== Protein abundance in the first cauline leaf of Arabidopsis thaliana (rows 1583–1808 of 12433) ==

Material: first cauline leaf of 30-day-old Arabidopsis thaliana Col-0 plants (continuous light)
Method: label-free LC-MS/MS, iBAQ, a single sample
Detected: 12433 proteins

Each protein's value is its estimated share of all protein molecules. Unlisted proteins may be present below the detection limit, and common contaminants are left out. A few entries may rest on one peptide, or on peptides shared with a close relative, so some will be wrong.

symbol	protein	abundance (ppm)
GRF9	14-3-3-like protein GF14 mu	94
UGT71B1	UDP-glycosyltransferase 71B1	94
PYL1	Abscisic acid receptor PYL1	94
CSE	Caffeoylshikimate esterase	94
AHA3	ATPase 3, plasma membrane-type	94
PP2A8	Protein PHLOEM PROTEIN 2-LIKE A8	93
Y14	RNA-binding protein Y14	93
At1g21670	(thale cress) hypothetical protein	93
EMB2761	Threonine--tRNA ligase, chloroplastic/mitochondrial 2	93
At1g71480	Nuclear transport factor 2 (NTF2) family protein	93
At3g05900	Uncharacterized protein	93
RH3	DEAD-box ATP-dependent RNA helicase 3, chloroplastic	93
PHB2	Prohibitin-2, mitochondrial	93
PER31	Peroxidase 31	93
GDPD5	Glycerophosphodiester phosphodiesterase GDPD5	93
FAX1	Protein FATTY ACID EXPORT 1, chloroplastic	92
AT4G39960		92
At4g30310	FGGY carbohydrate kinase domain-containing protein	92
CLC2	Clathrin light chain 2	92
VIPP1	Membrane-associated protein VIPP1, chloroplastic	92
At5g21105	L-ascorbate oxidase	92
AER	NADPH-dependent oxidoreductase 2-alkenal reductase	92
RAD23D	Ubiquitin receptor RAD23d	92
GRXC4	Glutaredoxin-C4	92
AT4G23820		92
TIC22	Protein TIC 22, chloroplastic	91
EIF4A3	Eukaryotic initiation factor 4A-III homolog	91
UBP1C	Oligouridylate-binding protein 1C	91
LTA3	Dihydrolipoyllysine-residue acetyltransferase component 1 of pyruvate dehydrogenase complex, mitochondrial	91
PNSB5	Photosynthetic NDH subunit of subcomplex B 5, chloroplastic	91
IGPS	Indole-3-glycerol phosphate synthase, chloroplastic	91
At3g07010	Probable pectate lyase 8	91
RPL37C	Large ribosomal subunit protein eL37x	91
MMT1	Methionine S-methyltransferase	91
HOP2	Hsp70-Hsp90 organizing protein 2	91
DBP	Remorin	91
IMDH2	3-isopropylmalate dehydrogenase 2, chloroplastic	91
FKBP20-2	Peptidyl-prolyl cis-trans isomerase FKBP20-2, chloroplastic	91
FKBP15-1	Peptidyl-prolyl cis-trans isomerase FKBP15-1	91
RTNLB3	Reticulon-like protein B3	90
GDH2	Glutamate dehydrogenase 2	90
MUR1	GDP-mannose 4,6 dehydratase 2	90
COX5B-2	Cytochrome c oxidase subunit 5b-2, mitochondrial	90
CLPP3	ATP-dependent Clp protease proteolytic subunit 3, chloroplastic	90
IDH6	Isocitrate dehydrogenase [NAD] catalytic subunit 6, mitochondrial	90
At2g45300	3-phosphoshikimate 1-carboxyvinyltransferase, chloroplastic	90
PER47	Peroxidase 47	90
CER26	Protein ECERIFERUM 26	90
KAT5	3-ketoacyl-CoA thiolase 5, peroxisomal	90
RP1	Pyruvate, phosphate dikinase regulatory protein 1, chloroplastic	90
PPD2	PsbP domain-containing protein 2, chloroplastic	90
RPL18B	Large ribosomal subunit protein eL18y	90
At1g75300	At1g75300	89
KDSA1	2-dehydro-3-deoxyphosphooctonate aldolase 1	89
SR34	Serine/arginine-rich-splicing factor SR34	89
HDT3	Histone deacetylase HDT3	89
RPT5A	26S proteasome regulatory subunit 6A homolog A	89
At3g28220	AT3g28220/T19D11_3	89
At1g51060	Probable histone H2A.1	89
At5g58490	NAD-dependent epimerase/dehydratase domain-containing protein	89
HCAR	7-hydroxymethyl chlorophyll a reductase, chloroplastic	89
RABG3A	Ras-related protein RABG3a	89
AT1G51805		89
CCT5	T-complex protein 1 subunit epsilon	89
GET3B	ATPase GET3B	89
At1g18070	T10F20.8 protein	88
KPNB1	Importin subunit beta-1	88
ACX3	Acyl-coenzyme A oxidase 3, peroxisomal	88
FKBP15-2	Peptidyl-prolyl cis-trans isomerase FKBP15-2	88
At1g58270	Expressed protein	88
PME18	Pectinesterase/pectinesterase inhibitor 18	88
At3g17930	DAC	88
At1g06690	Uncharacterized oxidoreductase At1g06690, chloroplastic	88
AT1G70770		88
CAD4	Cinnamyl alcohol dehydrogenase 4	88
RPP1B	Large ribosomal subunit protein P1z	88
CYP97C1	Carotene epsilon-monooxygenase, chloroplastic	87
At5g38520	AB hydrolase-1 domain-containing protein	87
HSP70-17	Heat shock 70 kDa protein 17	87
RBG5	Glycine-rich RNA-binding protein 5, mitochondrial	87
At1g57770	FAD/NAD(P)-binding oxidoreductase family protein	87
OXP1	5-oxoprolinase 1	87
RGP4	Probable UDP-arabinopyranose mutase 4	87
PRS4	Ribose-phosphate pyrophosphokinase 4	87
At3g62530	Uncharacterized protein At3g62530	87
CSY2	Citrate synthase 2, peroxisomal	87
At2g40290	Eukaryotic translation initiation factor 2 subunit alpha homolog	87
SYNO	Asparagine--tRNA ligase, chloroplastic/mitochondrial	87
TIF3A1	Eukaryotic translation initiation factor 3 subunit A	86
PPOX2	Protoporphyrinogen oxidase 2, chloroplastic/mitochondrial	86
At4g10000	Thioredoxin family protein	86
At1g64680	At1g64680	86
LPA2	Protein LPA2	86
At5g17670	GPI inositol-deacylase	86
RH11	DEAD-box ATP-dependent RNA helicase 11	86
RABF1	Ras-related protein RABF1	86
At5g27390	PsbP C-terminal domain-containing protein	86
TIF3E1	Eukaryotic translation initiation factor 3 subunit E	86
RPN3A	26S proteasome non-ATPase regulatory subunit 3 homolog A	86
At1g35420	Carboxymethylenebutenolidase homolog	86
At2g29340	Tropinone reductase homolog At2g29340	85
At3g03980	NADPH-dependent aldehyde reductase-like protein, chloroplastic	85
At1g64710	Alcohol dehydrogenase-like 4	85
LACS9	Long chain acyl-CoA synthetase 9, chloroplastic	85
At3g26720	Alpha-mannosidase At3g26720	85
KCR1	Very-long-chain 3-oxoacyl-CoA reductase 1	85
At3g57890	TBCC domain-containing protein 1	85
GRXC5	Glutaredoxin-C5, chloroplastic	85
XBCP3		85
NUDT3	Nudix hydrolase 3	85
OVA3	Glutamate--tRNA ligase, chloroplastic/mitochondrial	85
SPPA	Serine protease SPPA, chloroplastic	85
At2g33210	Chaperonin CPN60-like 1, mitochondrial	85
VLN2	Villin-2	85
KDSB	3-deoxy-manno-octulosonate cytidylyltransferase, mitochondrial	84
At3g04600	Tryptophan--tRNA ligase, cytoplasmic	84
HCF173	Protein HIGH CHLOROPHYLL FLUORESCENCE PHENOTYPE 173, chloroplastic	84
FTSZ2-1	Cell division protein FtsZ homolog 2-1, chloroplastic	84
SYCO	Cysteine--tRNA ligase, chloroplastic/mitochondrial	84
TIF3C1	Eukaryotic translation initiation factor 3 subunit C	84
VTE4	Tocopherol O-methyltransferase, chloroplastic	84
BSK1	Serine/threonine-protein kinase BSK1	84
NMAT2	Nuclear intron maturase 2, mitochondrial	84
GLX2-4	Probable hydroxyacylglutathione hydrolase 2, chloroplastic	84
At1g12230	transaldolase	84
At1g12010	1-aminocyclopropane-1-carboxylate oxidase 3	84
MIC10	MICOS complex subunit MIC10	83
NSF	Vesicle-fusing ATPase	83
At1g65230	Transmembrane protein, putative (DUF2358)	83
RPS10B	Small ribosomal subunit protein eS10y	83
ELF5A-3	Eukaryotic translation initiation factor 5A-3	83
CAT1	Catalase-1	83
At5g09310	Probable gamma-secretase subunit PEN-2	83
At3g11800	(thale cress) hypothetical protein	83
PFK3	ATP-dependent 6-phosphofructokinase 3	83
PHB6	Prohibitin-6, mitochondrial	83
rps18	Small ribosomal subunit protein bS18c	83
TUBA1	Tubulin alpha-1 chain	83
LRX5	Leucine-rich repeat extensin-like protein 5	83
AT1G20225		82
MBD10	Methyl-CpG-binding domain-containing protein 10	82
MSI4	WD-40 repeat-containing protein MSI4	82
MIRO1	Mitochondrial Rho GTPase 1	82
ERDJ3B	DnaJ protein ERDJ3B	82
DRT102	DNA damage-repair/toleration protein DRT102	82
IVD	Isovaleryl-CoA dehydrogenase, mitochondrial	82
At1g11930	Pyridoxal phosphate homeostasis protein	82
CuAOgamma2	Amine oxidase [copper-containing] gamma 2	82
BETAB-AD	Beta-adaptin-like protein B	82
HISN2	Histidine biosynthesis bifunctional protein hisIE, chloroplastic	82
UGT75D1	UDP-glycosyltransferase 75D1	82
At5g40450	Uncharacterized protein At5g40450	82
At1g73110	Ribulose bisphosphate carboxylase/oxygenase activase, chloroplastic	82
DSK2B	Ubiquitin domain-containing protein DSK2b	82
RPL35AB	Large ribosomal subunit protein eL33z	81
HSP70-9	Heat shock 70 kDa protein 9, mitochondrial	81
MORF9	Multiple organellar RNA editing factor 9, chloroplastic	81
FIB1	rRNA 2'-O-methyltransferase fibrillarin 1	81
RAF1.1	Rubisco accumulation factor 1.1, chloroplastic	81
RFNR1	Ferredoxin--NADP reductase, root isozyme 1, chloroplastic	81
GRF3	14-3-3-like protein GF14 psi	81
At1g08160	Uncharacterized protein At1g08160	81
PGL3	6-phosphogluconolactonase 3, chloroplastic	81
At5g62140	Uncharacterized protein At5g62140	81
FKBP18	Peptidyl-prolyl cis-trans isomerase FKBP18, chloroplastic	81
At3g44620	acid phosphatase	81
PIP	Proline iminopeptidase	81
RPN7	26S proteasome non-ATPase regulatory subunit 6 homolog	81
At2g46100	(thale cress) hypothetical protein	81
At5g21060	Homoserine dehydrogenase	81
AT5G11720		80
OVA2	Isoleucine--tRNA ligase, chloroplastic/mitochondrial	80
At1g55450	S-adenosyl-L-methionine-dependent methyltransferases superfamily protein	80
At5g26710	Glutamate--tRNA ligase, cytoplasmic	80
OST1B	Dolichyl-diphosphooligosaccharide--protein glycosyltransferase subunit 1B	80
TOC159	Translocase of chloroplast 159, chloroplastic	80
At1g17220	Translation initiation factor IF-2, chloroplastic	80
At3g23300	Probable methyltransferase PMT1	80
UAH	Ureidoglycolate hydrolase	80
SMT2	24-methylenesterol C-methyltransferase 2	80
At3g19010	Fe2OG dioxygenase domain-containing protein	80
ALDH10A9	Aminoaldehyde dehydrogenase ALDH10A9, peroxisomal	80
SEC23F	Protein transport protein SEC23 F	80
RPL19A	Large ribosomal subunit protein eL19x	80
At1g47710	Serpin-ZX	80
PFP-BETA2	Pyrophosphate--fructose 6-phosphate 1-phosphotransferase subunit beta 2	79
At1g48610	Putative DNA-binding protein At1g48610	79
At1g80030	AT1G80030 protein	79
PKP2	Plastidial pyruvate kinase 2	79
At2g40600	Appr-1-p processing enzyme family protein	79
CLPR2	ATP-dependent Clp protease proteolytic subunit-related protein 2, chloroplastic	79
SEC13B	Protein transport protein SEC13 homolog B	79
At2g34040	Apoptosis inhibitory protein 5 (API5)	79
ILL4	IAA-amino acid hydrolase ILR1-like 4	79
SOUL-1		79
TOM40-1	Mitochondrial import receptor subunit TOM40-1	78
CYC1-2	Cytochrome c1 2, heme protein, mitochondrial	78
RGP5	Probable UDP-arabinopyranose mutase 5	78
EMB3004	Bifunctional 3-dehydroquinate dehydratase/shikimate dehydrogenase, chloroplastic	78
PEX11E	Peroxisomal membrane protein 11E	78
At1g21065	Uncharacterized protein At1g21065	78
Z-ISO	15-cis-zeta-carotene isomerase, chloroplastic	78
ALDH3H1	Aldehyde dehydrogenase family 3 member H1	78
PHB1	Prohibitin-1, mitochondrial	78
At5g48900	Probable pectate lyase 20	78
DRP1E	Phragmoplastin DRP1E	78
MTACP2	Acyl carrier protein 2, mitochondrial	78
rpoA	DNA-directed RNA polymerase subunit alpha	77
RPL7AA	Large ribosomal subunit protein eL8z	77
EMB2247	Valine--tRNA ligase, chloroplastic/mitochondrial 2	77
COX15	Heme A synthase COX15	77
PHOT1	Phototropin-1	77
HPCA1	Leucine-rich repeat receptor protein kinase HPCA1	77
At1g33600	Leucine-rich repeat (LRR) family protein	77
At5g65750	2-oxoglutarate dehydrogenase, E1 component	77
RSZ22	Serine/arginine-rich splicing factor RSZ22	77
At4g33760	Aspartate--tRNA ligase, chloroplastic/mitochondrial	77
RPL7C	Large ribosomal subunit protein uL30x	77
COX5B-1	Cytochrome c oxidase subunit 5b-1, mitochondrial	77
UBP6	Ubiquitin carboxyl-terminal hydrolase 6	77
LSF1	Phosphoglucan phosphatase LSF1, chloroplastic	77
FLA9	Fasciclin-like arabinogalactan protein 9	76
At5g53140	Probable protein phosphatase 2C 76	76
At4g31340	Uncharacterized protein At4g31340	76
At1g52670	(thale cress) hypothetical protein	76
At3g22850	(thale cress) hypothetical protein	76